N-Acetylspermine

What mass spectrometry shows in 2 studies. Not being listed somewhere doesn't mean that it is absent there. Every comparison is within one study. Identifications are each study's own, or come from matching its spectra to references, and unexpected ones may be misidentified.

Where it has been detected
young adult (Caenorhabditis elegans)	1 study
SCC13 cells (Homo sapiens)	1 study

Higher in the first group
sin-3 mutant vs wild type — whole young adult Caenorhabditis elegans — 4.4-fold (n=7)